== Metabolites annotated in urine of human newborns before and after arterial switch surgery ==

Transposition of the great arteries is a cyanotic congenital heart defect in which the aorta and pulmonary artery arise from the wrong ventricles. It is corrected in the first weeks of life by an arterial switch operation using cardiopulmonary bypass, which can cause brain hypoperfusion, systemic inflammation and oxidative stress. Catheter urine was collected from affected newborns at induction of anaesthesia and at the end of surgery, then profiled by untargeted liquid chromatography–mass spectrometry in positive ion mode. Compounds traced to drugs given during surgery were excluded, and the names here cover both time points together.

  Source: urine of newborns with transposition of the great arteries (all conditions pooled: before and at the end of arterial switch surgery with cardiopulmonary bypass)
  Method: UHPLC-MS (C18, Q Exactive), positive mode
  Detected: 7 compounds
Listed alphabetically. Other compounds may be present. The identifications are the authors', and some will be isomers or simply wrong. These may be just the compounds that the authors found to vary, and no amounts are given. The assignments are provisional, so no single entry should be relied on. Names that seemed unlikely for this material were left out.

5-Hydroxytryptophan; Cortisol; Glycocholic acid; Kynurenic acid; Kynurenine; N-Acetyltryptophan; Phenylacetylglutamine.

Four of the seven names are tryptophan metabolites: kynurenine and kynurenic acid on the kynurenine pathway, 5-hydroxytryptophan on the serotonin route, and N-acetyltryptophan. Phenylacetylglutamine and glycocholic acid, a glycine-conjugated bile acid, are routine urinary conjugates. Cortisol may partly come from corticosteroids given around surgery, not only from the infant's own stress response.